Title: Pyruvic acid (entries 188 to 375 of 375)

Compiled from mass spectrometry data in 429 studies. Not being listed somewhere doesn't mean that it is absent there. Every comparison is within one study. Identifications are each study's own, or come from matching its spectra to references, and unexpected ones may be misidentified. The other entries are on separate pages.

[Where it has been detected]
brown adipocytes (Mus musculus)	1 study
sperm (Mus musculus)	1 study
hematopoietic stem cells (Mus musculus)	1 study
heart left ventricle (Mus musculus)	1 study
feces (Mus musculus with Rhizopus microsporus)	1 study
Kupffer cells (Mus musculus)	1 study
BV-2 cells (Mus musculus)	1 study
tumor-associated macrophages (Mus musculus)	1 study
4T1 tumor (Mus musculus)	1 study
MSIE cells (Mus musculus)	1 study
mammary epithelial organoids (Mus musculus)	1 study
lung (Mus musculus)	1 study
J2 macrophages (Mus musculus)	1 study
J2 macrophages (Mus musculus with Cowpox virus)	1 study
intestinal contents (Mus musculus)	1 study
intestinal contents (Mus musculus with Escherichia coli)	1 study
stomach (Mus musculus)	1 study
lens (Mus musculus)	1 study
lens fiber cells (Mus musculus)	1 study
epididymal white adipose tissue (Mus musculus)	1 study
skeletal muscle (Mus musculus)	1 study
visceral white adipose tissue (Mus musculus)	1 study
embryonic stem cells (Mus musculus)	1 study
prostate (Mus musculus)	1 study
fetal serum (Mus musculus)	1 study
Th1 cells (Mus musculus)	1 study
entorhinal cortex (Mus musculus)	1 study
primary visual cortex (Mus musculus)	1 study
embryonic fibroblasts (Mus musculus)	1 study
mIMCD-3 cells (Mus musculus)	1 study
kidney (Mus musculus)	1 study
striatum (Mus musculus)	1 study
cultured cells (Mycobacterium tuberculosis)	1 study
leaf (Nicotiana tabacum with Enterobacter hormaechei)	1 study
blood plasma (Oryctolagus cuniculus)	1 study
rumen fluid (Ovis aries)	1 study
rumen contents (Ovis aries)	1 study
fruit (Panax ginseng)	1 study
cultured cells (Pasteurella multocida)	1 study
gill (Penaeus vannamei)	1 study
hepatopancreas (Penaeus vannamei)	1 study
mycelium (Phytophthora nicotianae)	1 study
leaf (Piper sarmentosum)	1 study
flower (Piper sarmentosum)	1 study
fruit (Piper sarmentosum)	1 study
root (Piper sarmentosum)	1 study
stem (Piper sarmentosum)	1 study
phloem (Populus tremula)	1 study
cambium (Populus tremula)	1 study
expanding xylem (Populus tremula)	1 study
mature xylem (Populus tremula)	1 study
root (Populus x canescens)	1 study
root (Populus x canescens with Paxillus involutus)	1 study
kidney (Rattus norvegicus)	1 study
urine (Rattus norvegicus)	1 study
INS-1 cells (Rattus norvegicus)	1 study
NRK-49F cells (Rattus norvegicus)	1 study
thallus (Riccia bifurca)	1 study
thallus (Riccia ciliifera)	1 study
thallus (Riccia gothica)	1 study
thallus (Riccia gougetiana)	1 study
gill (Scapharca subcrenata)	1 study
intestine (Seriola dumerili)	1 study
intestinal contents (Siniperca chuatsi)	1 study
cultured cells (Streptococcus pyogenes)	1 study
cultured cells (Streptomyces clavuligerus)	1 study
cultured cells (Streptomyces virginiae)	1 study
embryo (Strongylocentrotus purpuratus)	1 study
jejunum (Sus scrofa)	1 study
placenta (Sus scrofa)	1 study
milk (Sus scrofa)	1 study
liver (Sus scrofa)	1 study
feces (Sus scrofa)	1 study
heart (Sus scrofa)	1 study
leaf (Triticum aestivum)	1 study
leaf (Undaria pinnatifida)	1 study
leaf (Vitis vinifera)	1 study
cultured cells (Yarrowia lipolytica)	1 study
grassland soil (microbial community)	1 study
rhizosphere soil (microbial community with Saposhnikovia divaricata)	1 study
anaerobic microcosm (microbial community)	1 study
plastisphere (microbial community)	1 study
fermented vegetable (microbial community with Brassica napus with Allium chrysanthum)	1 study
hot spring microbial mat (microbial community)	1 study
supragingival dental plaque (microbial community with Homo sapiens)	1 study
hindgut (microbial community with Bombus terrestris)	1 study
rhizosphere soil (microbial community with Glycine max)	1 study

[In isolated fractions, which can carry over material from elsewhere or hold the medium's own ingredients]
cultured cells, culture medium (Enterococcus faecium)	1 study
cultured cells, outer membrane vesicles (Escherichia coli)	1 study
cell lysate, cell extract (Escherichia coli)	1 study
PANC-1 cells, culture medium (Homo sapiens)	1 study
blastocyst, culture medium (Homo sapiens)	1 study
cultured cells, culture medium (Lacticaseibacillus rhamnosus)	1 study
cultured cells, culture medium (Lactiplantibacillus plantarum)	1 study
cultured cells, outer membrane vesicles (Lactococcus lactis)	1 study
bone marrow-derived macrophages, culture medium (Mus musculus)	1 study
MSIE cells, culture medium (Mus musculus)	1 study
mammary epithelial organoids, culture medium (Mus musculus)	1 study
mammary gland, culture medium (Mus musculus)	1 study
cultured cells, culture medium (Rhizopus microsporus)	1 study
cultured cells, extracellular vesicles (Shewanella oneidensis)	1 study
cultured cells, culture medium (Streptomyces sp. HU2014)	1 study
cultured cells, culture medium (Trypanosoma congolense)	1 study
culture medium (Trypanosoma congolense)	1 study

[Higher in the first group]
EDTA blood plasma from fasting healthy adults; blood held at 25 °C vs 4 °C before centrifugation, fasting donors: 1.9-fold (n=90)
EDTA blood plasma from fasting healthy adults; blood held at 37 °C vs 4 °C before centrifugation, fasting donors: 3.2-fold (n=66)
EDTA blood plasma from non-fasting healthy adults; blood held at 37 °C vs 4 °C before centrifugation, non-fasting donors: 2.2-fold (n=51)
blood serum of mice; control purified diet vs chow, at baseline (0 h): 1.7-fold (n=5)
venous blood serum of healthy adult men; after maximal exercise vs at rest, untrained men: 22-fold (n=7)
venous blood serum of healthy adult men; after maximal exercise vs at rest, endurance athletes: 18-fold (n=11)
venous blood serum of healthy adult men; after maximal exercise vs at rest, natural bodybuilders: 18-fold (n=9)
venous blood serum of healthy adult men; after maximal exercise vs at rest, sprinters: 24-fold (n=8)
serum of Sprague-Dawley rats; podophyllotoxin (20 mg/kg/day) vs control: 2.7-fold (n=7)
brain tissue (cerebellum and olfactory bulbs removed) of mice; lethal-dose etomidate vs control: 1.7-fold (n=5)
Aeromonas veronii C4 cells; ssrA (tmRNA) deletion vs wild type: 2.7-fold (n=6)
Candida glabrata cells cultured in DMEM for 3 h; ASN2 deletion vs wild type: 3.4-fold (n=6)
cells of Streptococcus pneumoniae blood isolate 4559 (serotype 14); RPMI + galactose vs RPMI + glucose: 4.3-fold (n=6)
cells of Streptococcus pneumoniae ear isolate 947 (serotype 14); RPMI + galactose vs RPMI + glucose: 1.6-fold (n=6)
Streptococcus pneumoniae D39 cells grown in chemically defined medium; manganese stress vs untreated: 7.2-fold (n=6)
Streptococcus pneumoniae D39 cells grown in chemically defined medium; spxB mutant vs wild type: 4.5-fold (n=6)
Streptococcus pneumoniae D39 cells grown in chemically defined medium; lctO mutant vs wild type: 8.6-fold (n=6)
Streptococcus pneumoniae D39 cells grown in chemically defined medium; spxB lctO double mutant vs wild type: 7.2-fold (n=6)
Candida albicans SC5314-derived cells grown in YNB + 2% glucose for 12 h; ATP16 deletion vs wild type: 2.3-fold (n=6)
Candida albicans SC5314-derived cells grown in YNB + 2% glucose for 12 h; ATP16 deletion vs ATP16-complemented strain: 2.1-fold (n=6)
immortalized mouse embryonic fibroblasts (Pkm2 floxed, Cre-ER); Pkm2 knockout (4-hydroxytamoxifen-induced Cre-ER) vs wild type: 1.9-fold (n=4)
colonic and rectal feces of neonatal Wistar rats; hypoxic-ischemic brain damage vs sham surgery, both given saline: 5-fold (n=6)
human feces; inflammatory bowel disease vs healthy controls: 7.1-fold (n=43)
feces of female C57BL/6J mice; antibiotic treatment vs untreated: 1.7-fold (n=8)
human HSC-3 oral squamous cell carcinoma cells; glucose deprivation (14 h) vs high glucose: 2.3-fold (n=5)
mouse immortalized bone marrow-derived macrophages (iBMDM); 200 µM KIC vs DMEM control, 2 h: 2-fold (n=4)
immortalized mouse J2 macrophages; cowpox virus infection (MOI 0.5, 24 h) vs uninfected: 1.9-fold (n=6)
lenses of wild-type C57BL/6J mice; postnatal day 3 vs embryonic day 18: 2-fold (n=4)
liver of adult male C57BL/6J mice; high-fat diet vs standard diet, wild type: 3.3-fold (n=5)
liver of adult male C57BL/6J mice; high-fat diet vs standard diet, NQO1 transgenic: 2-fold (n=5)
liver of 90-week-old Rhode Island Red hens; severe hepatic steatosis vs healthy liver: 1.8-fold (n=7)
lyophilized dairy products made from cow's milk; yogurt (fermented) vs non-fermented milk: 7.5-fold (n=5)
mycelia of Aspergillus fumigatus grown in minimal medium; metH repression (tetOFF) vs wild type, both 6 h with doxycycline: 3-fold (n=8)
human PC-3M prostate cancer cells; KMT9α siRNA knockdown vs control siRNA (72 h): 2.3-fold (n=6)
human Ramos Burkitt lymphoma cells; oligomycin (1 µM overnight) vs untreated, wild type: 7-fold (n=4)
human Ramos Burkitt lymphoma cells; oligomycin (1 µM overnight) vs untreated, BCR knockout: 6.2-fold (n=4)
rhizomes of 4-year-old field-grown Paris polyphylla var. chinensis plants vs rhizomes of 4-year-old field-grown Paris polyphylla var. yunnanensis plants; Paris polyphylla var. chinensis vs var. yunnanensis: 12-fold (n=10)
culture supernatant of human THP-1 monocytic cells; live G. vaginalis vs untreated: 7-fold (n=3)
urine of male wildland firefighters; after 45-min intense exercise vs before: 2.2-fold (n=11)
sterile-filtered whey from cow milk fermented 72 h by Lactococcus lactis; Acetobacter fabarum 24 h vs 0 h: 3-fold (n=3)

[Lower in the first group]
human blood plasma; FH-wildtype RCC vs no-tumor controls: 2.5-fold (n=10)
blood serum of male mice on a 60% high-fat diet; ApcMin/+ vs wild type, both on a high-fat diet: 2-fold (n=6)
blood serum of adult male C57BL/6J mice; high-fat diet vs standard diet, wild type: 2.3-fold (n=4)
blood serum of adult male C57BL/6J mice; high-fat diet vs standard diet, NQO1 transgenic: 2.2-fold (n=5)
serum of adult COVID-19 patients without major comorbidities; critical vs asymptomatic COVID-19: 1.8-fold (n=5)
blood serum of 87-week-old female C57BL/6J mice; calorie restriction (fasted overnight) vs ad libitum feeding (not fasted): 1.6-fold (n=8)
blood serum of 87-week-old female C57BL/6J mice; 4 h time-restricted feeding (fasted overnight) vs ad libitum feeding (not fasted): 1.8-fold (n=7)
blood serum of 87-week-old female C57BL/6J mice; 8 h time-restricted feeding (fasted overnight) vs ad libitum feeding (not fasted): 3-fold (n=7)
cecal contents of male C57BL/6J mice; high-fat diet vs normal chow, both under normal light/dark cycle: 2-fold (n=6)
cecal content of 7-week-old female C57BL/6 mice; Charles River (hyperparasitemia-susceptible) vs Jackson (resistant) vendor mice: 6.2-fold (n=6)
cecal content of 7-week-old female C57BL/6 mice; Envigo (hyperparasitemia-susceptible) vs Jackson (resistant) vendor mice: 5.8-fold (n=6)
human ciPTEC-14.4 conditionally immortalized proximal tubule epithelial cells; serum-free medium (24 h) vs serum-containing medium: 1.6-fold (n=6)
Candida glabrata cells cultured in DMEM for 3 h; 1 mM L-asparagine vs unsupplemented, both ASN2 deletion: 3.1-fold (n=6)
cells of the clinical Escherichia coli isolate MS14386; pooled human serum vs RPMI medium (2 h): 2.2-fold (n=6)
cells of Streptococcus pyogenes strain HKU419 (M1T1); pooled human serum vs RPMI 1640 medium: 1.7-fold (n=6)
cells of Streptococcus pyogenes strain 5448 (M1T1); pooled human serum vs RPMI 1640 medium: 2.2-fold (n=6)
cells of Streptococcus pyogenes strain SP444 (M4); pooled human serum vs RPMI 1640 medium: 2-fold (n=6)
cells of Streptococcus pyogenes strain PS006 (M28); pooled human serum vs RPMI 1640 medium: 3.6-fold (n=6)
cells of Streptococcus pyogenes strain PS003 (M77); pooled human serum vs RPMI 1640 medium: 4-fold (n=6)
DMEM/F12 culture medium; E. coli-conditioned vs fresh DMEM/F12 medium: 26-fold (n=5)
feces of human infants at risk of allergy; 12 months vs 6 months, vaginally delivered non-allergic infants: 3.8-fold (n=39)
Huang Suan fermented vegetable made from young rapeseed pods and Allium chrysanthum; fermentation day 5 vs day 0: 7.4-fold (n=3)
Huang Suan fermented vegetable made from young rapeseed pods and Allium chrysanthum; fermentation day 10 vs day 0: 5.7-fold (n=3)
Huang Suan fermented vegetable made from young rapeseed pods and Allium chrysanthum; fermentation day 15 vs day 0: 6.9-fold (n=3)
Huang Suan fermented vegetable made from young rapeseed pods and Allium chrysanthum; fermentation day 20 vs day 0: 6.6-fold (n=3)
hearts of 15-week-old male FVB mice; ERRα knockout vs wild type: 3.6-fold (n=8)
hearts of 15-week-old male FVB mice; ErbB2 knock-in plus ERRα knockout vs wild type: 5.3-fold (n=8)
hearts of 15-week-old male FVB mice; ErbB2 knock-in plus ERRα knockout vs ErbB2 knock-in alone: 7.6-fold (n=8)
kidney of Sprague-Dawley rats; podophyllotoxin (20 mg/kg/day) vs control: 2.5-fold (n=7)
leaves of 2-month-old greenhouse-grown Amaranthus cruentus plants; cultivar Hopi Red Dye vs Golden Giant: 1.6-fold (n=3)
liver of male C57BL/6J mice; carbon tetrachloride-induced acute liver injury vs olive oil control: 1.5-fold (n=7)
culture medium of mammary gland explants from TetO-cMYC/TetO-Neu/MMTV-rtTA model mice cultured for 8 h; regressed-tumor residual glands vs healthy wild-type glands: 2.3-fold (n=3)
needles of mature Cryptomeria fortunei trees; winter vs summer: 2.2-fold (n=3)
placenta of mouse embryos in late gestation; embryonic day 19.5 vs 15.5: 1.5-fold (n=6)
quadriceps muscle of adult male C57BL/6NTac mice; clenbuterol (5 days) vs regular water, both overnight fasted: 1.6-fold (n=7)
polar metabolite extracts of mouse RAW 264.7 macrophage cells; LPS (100 ng/ml, 24 h) vs untreated: 1.6-fold (n=3)
roots of Populus x canescens microcuttings grown in vitro on agar; Paxillus involutus inoculation vs non-inoculated, both under 0.75 mM Pb(NO3)2: 2-fold (n=3)
whole 11-day-old Arabidopsis thaliana Col-0 seedlings grown on agar plates; water deficit (2 h air desiccation) vs unstressed control: 2.4-fold (n=3)
whole 11-day-old Arabidopsis thaliana Col-0 seedlings grown on agar plates; 2-day recovery after heat vs unstressed control: 4-fold (n=3)
shoots of hydroponically grown peanut (Arachis hypogaea cv. Luhua 14) seedlings; salt stress then 3-day recovery vs no salt: 2.9-fold (n=6)
taproots of greenhouse-grown sugarbeet (Beta vulgaris) plants; 120 d storage at 12 °C vs at harvest: 1.6-fold (n=6)
urine of female C57BL/6 mice; TCDD 3 µg/kg vs sesame oil vehicle (every 4 days, day 26): 2-fold (n=5)
urine of female C57BL/6 mice; TCDD 10 µg/kg vs sesame oil vehicle (every 4 days, day 26): 2-fold (n=5)
urine of female C57BL/6 mice; TCDD 30 µg/kg vs sesame oil vehicle (every 4 days, day 26): 2.2-fold (n=4)